Glycosidically bound volatile aglycones in Tocai Friulano wine from fully irrigated vines

Tocai Friulano grapes from fully irrigated vines were microvinified as white wine over two seasons. The glycoside fraction of the wine was isolated by solid-phase extraction, and its volatile aglycones were analysed by GC-MS/MS. Such glycosides are aroma precursors that can release monoterpenes and norisoprenoids over time.

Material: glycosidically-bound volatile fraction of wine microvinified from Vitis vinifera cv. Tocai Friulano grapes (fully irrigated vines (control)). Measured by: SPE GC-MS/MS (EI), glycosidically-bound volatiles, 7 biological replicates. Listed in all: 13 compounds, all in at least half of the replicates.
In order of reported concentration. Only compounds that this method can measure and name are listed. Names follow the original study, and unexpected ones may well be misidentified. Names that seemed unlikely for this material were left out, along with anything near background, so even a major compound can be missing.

• 3-Hydroxy-beta-damascone
• cis-8-Hydroxylinalool
• 3-Oxo-alpha-ionol
• Geraniol
• 3-Hydroxy-7,8-dihydro-beta-ionol
• trans-8-Hydroxylinalool
• Vomifoliol
• Nerol
• trans-Linalool oxide
• 4-Hydroxystyrene
• 1-Octanol
• Eugenol
• Zingerone

The list is dominated by 3-hydroxy-beta-damascone and cis-8-hydroxylinalool, followed by 3-oxo-alpha-ionol, geraniol and further norisoprenoids and monoterpenols. This reflects the monoterpene and carotenoid-derived precursors stored as glycosides in the berry.